Hydrophilic metabolites in leaves of wild tomato Solanum habrochaites LA1777

Leaves of the wild tomato accession Solanum habrochaites LA1777 were frozen in liquid nitrogen, their glandular trichomes brushed off, and the remaining leaf tissue was freeze-dried and extracted. The aqueous phase was analysed by ion-pair reversed-phase liquid chromatography with negative-mode mass spectrometry, which covers central carbon metabolites such as organic acids, sugar phosphates, nucleotides and cofactors.

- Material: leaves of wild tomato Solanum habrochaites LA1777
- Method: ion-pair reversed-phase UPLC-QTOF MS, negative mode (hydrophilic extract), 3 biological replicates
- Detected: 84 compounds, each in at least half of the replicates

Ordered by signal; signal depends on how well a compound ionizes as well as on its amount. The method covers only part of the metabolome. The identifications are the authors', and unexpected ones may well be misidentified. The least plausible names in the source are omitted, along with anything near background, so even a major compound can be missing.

| rank | name | found in |
| --- | --- | --- |
| 1 | Citric acid | 3/3 |
| 2 | Malic acid | 3/3 |
| 3 | Fructose 6-phosphate | 3/3 |
| 4 | UDP-glucose | 3/3 |
| 5 | Quinic acid | 3/3 |
| 6 | 2-Phosphoglyceric acid | 3/3 |
| 7 | Glutathione | 3/3 |
| 8 | ATP | 3/3 |
| 9 | Glutathione disulfide | 3/3 |
| 10 | Ascorbic acid | 3/3 |
| 11 | Fructose 1,6-bisphosphate | 3/3 |
| 12 | Glucose 6-phosphate | 3/3 |
| 13 | UTP | 3/3 |
| 14 | Glutamic acid | 3/3 |
| 15 | ADP | 3/3 |
| 16 | Aspartic acid | 3/3 |
| 17 | Sedoheptulose 7-phosphate | 3/3 |
| 18 | 2-Oxoglutaric acid | 3/3 |
| 19 | Sedoheptulose 1,7-bisphosphate | 3/3 |
| 20 | UDP-N-acetylglucosamine | 3/3 |
| 21 | UDP | 3/3 |
| 22 | GTP | 3/3 |
| 23 | 4-(Cytidine 5'-diphospho)-2-C-methylerythritol | 3/3 |
| 24 | AMP | 2/3 |
| 25 | NADP+ | 3/3 |
| 26 | ADP-glucose | 3/3 |
| 27 | cis-Aconitic acid | 3/3 |
| 28 | Glycerol 3-phosphate | 3/3 |
| 29 | Leucine | 3/3 |
| 30 | FAD | 3/3 |
| 31 | Inosine | 3/3 |
| 32 | UMP | 3/3 |
| 33 | S-Adenosylhomocysteine | 3/3 |
| 34 | GDP | 3/3 |
| 35 | NADPH | 3/3 |
| 36 | CTP | 3/3 |
| 37 | FMN | 3/3 |
| 38 | Shikimic acid | 3/3 |
| 39 | 6-Phosphogluconic acid | 3/3 |
| 40 | Xylulose 5-phosphate | 3/3 |
| 41 | Cytidine | 3/3 |
| 42 | Lactic acid | 3/3 |
| 43 | Acetyl-CoA | 3/3 |
| 44 | PRPP | 3/3 |
| 45 | Erythrose 4-phosphate | 3/3 |
| 46 | Dihydroxyacetone phosphate | 3/3 |
| 47 | NAD+ | 3/3 |
| 48 | Ribose 5-phosphate | 3/3 |
| 49 | Oxaloacetic acid | 3/3 |
| 50 | Glyceraldehyde 3-phosphate | 3/3 |
| 51 | GMP | 3/3 |
| 52 | Succinic acid | 3/3 |
| 53 | Threonine | 3/3 |
| 54 | 1-Deoxyxylulose 5-phosphate | 3/3 |
| 55 | Tryptophan | 3/3 |
| 56 | CDP | 3/3 |
| 57 | 3-Dehydroshikimic acid | 3/3 |
| 58 | Dimethylallyl pyrophosphate | 3/3 |
| 59 | Pantothenic acid | 3/3 |
| 60 | CMP | 3/3 |
| 61 | Valine | 3/3 |
| 62 | IMP | 3/3 |
| 63 | HMG-CoA | 3/3 |
| 64 | Uridine | 3/3 |
| 65 | Coenzyme A | 3/3 |
| 66 | Guanosine | 3/3 |
| 67 | Xanthosine 5'-monophosphate | 3/3 |
| 68 | Allantoin | 3/3 |
| 69 | NADH | 3/3 |
| 70 | GABA | 3/3 |
| 71 | Uracil | 3/3 |
| 72 | Methionine | 3/3 |
| 73 | Proline | 3/3 |
| 74 | ADP-ribose | 3/3 |
| 75 | CDP-choline | 3/3 |
| 76 | Dihydroorotic acid | 3/3 |
| 77 | Guanine | 3/3 |
| 78 | 3-Hydroxybutyryl-CoA | 3/3 |
| 79 | 1-Hydroxy-2-methyl-2-butenyl 4-diphosphate | 2/3 |
| 80 | 2-C-Methyl-D-erythritol 2,4-cyclodiphosphate | 3/3 |
| 81 | 4-CDP-2-C-methyl-D-erythritol 2-phosphate | 3/3 |
| 82 | Methylmalonyl-CoA | 3/3 |
| 83 | Succinyl-CoA | 3/3 |
| 84 | Glyceric acid | 3/3 |

Citric and malic acid lead the list, followed by hexose phosphates, UDP-glucose, quinic acid and the antioxidants glutathione and ascorbic acid. The leaf material had its trichomes brushed off, so it is trichome-depleted and not intact leaf.